# Metabolites detected in roots of soybean cultivar Suinong14 at 85 days (negative-mode LC-MS)

Roots of soybean (Glycine max) cultivar Suinong14 were sampled 85 days after sowing and surveyed by untargeted reverse-phase LC-MS in negative mode. Suinong14 is the recurrent parent of a wild-soybean chromosome segment substitution population used to study seed protein and oil. Legume roots make isoflavonoids that act as defence compounds and as signals to symbiotic rhizobia.

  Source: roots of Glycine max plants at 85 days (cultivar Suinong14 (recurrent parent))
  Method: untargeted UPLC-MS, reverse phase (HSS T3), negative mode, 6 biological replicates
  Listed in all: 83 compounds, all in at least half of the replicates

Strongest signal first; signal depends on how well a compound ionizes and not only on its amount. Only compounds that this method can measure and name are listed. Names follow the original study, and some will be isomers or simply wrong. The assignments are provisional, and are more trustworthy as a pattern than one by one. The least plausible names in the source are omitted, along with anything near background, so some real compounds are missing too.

| rank | compound |
| --- | --- |
| 1 | Coumestrol |
| 2 | 9,10,13-TriHOME |
| 3 | Gluconic acid |
| 4 | Malic acid |
| 5 | Leu-Asp |
| 6 | Azelaic acid |
| 7 | Malonic acid |
| 8 | 9-HODE |
| 9 | Isocitric acid |
| 10 | Uridine |
| 11 | Soyasaponin II |
| 12 | Succinic acid |
| 13 | LPE 18:1 |
| 14 | N-Acetylglutamic acid |
| 15 | Aspartic acid |
| 16 | Xanthine |
| 17 | Deoxyguanosine |
| 18 | Leu-Leu |
| 19 | Soyacerebroside I |
| 20 | Ala-Ile |
| 21 | Glu-Leu |
| 22 | Glyceollin I |
| 23 | Soyasaponin A1 |
| 24 | Daidzin |
| 25 | Allantoin |
| 26 | 4-Hydroxycinnamic acid |
| 27 | Soyasaponin A3 |
| 28 | LPA 18:2 |
| 29 | Leu-Ala |
| 30 | 12-OPDA |
| 31 | Isoliquiritigenin |
| 32 | Riboflavin |
| 33 | 2-Isopropylmalic acid |
| 34 | Glutamic acid |
| 35 | Asn-Ile |
| 36 | Leu-Ile |
| 37 | Ile-Phe |
| 38 | 3-Methyl-2-oxovaleric acid |
| 39 | Pantothenic acid |
| 40 | Gln-Phe |
| 41 | Leu-Val |
| 42 | Nicotinic acid |
| 43 | Glyceric acid |
| 44 | Tryptophan |
| 45 | Citramalic acid |
| 46 | Ala-Leu |
| 47 | Gly-Phe |
| 48 | N-Acetylglucosamine 6-phosphate |
| 49 | His-Pro |
| 50 | 2,7,4'-Trihydroxyisoflavanone |
| 51 | Lys-Ile |
| 52 | Gly-Ile |
| 53 | Serine |
| 54 | UMP |
| 55 | Ala-Ala |
| 56 | Glu-Val |
| 57 | Ferulic acid |
| 58 | Pyridoxine |
| 59 | N2-Acetylornithine |
| 60 | Asn-Leu |
| 61 | Leu-Tyr |
| 62 | Asp-Phe |
| 63 | Ile-Trp |
| 64 | 2-Oxoglutaric acid |
| 65 | Glu-Ala |
| 66 | Gln-Ile |
| 67 | Asp-Leu |
| 68 | Gln-Leu |
| 69 | Glycinol |
| 70 | Glu-Ile |
| 71 | Glu-Glu |
| 72 | Indole-3-acetic acid |
| 73 | Leu-Gln |
| 74 | Ala-Asn |
| 75 | Gln-Pro |
| 76 | His-Leu |
| 77 | Asn-Phe |
| 78 | Arg-Leu |
| 79 | Gly-Trp |
| 80 | Gln-Ala |
| 81 | Glycerol 3-phosphate |
| 82 | Gly-Tyr |
| 83 | Lys-Phe |

Coumestrol, a coumestan derived from the isoflavonoid pathway, heads the list. Other products of the same branch are also detected: the isoflavone glucoside daidzin, the pterocarpan phytoalexin glyceollin I and its precursors glycinol and 2,7,4'-trihydroxyisoflavanone. Soyasaponins, xanthine and allantoin are present as well, and root samples may carry some soil-derived material.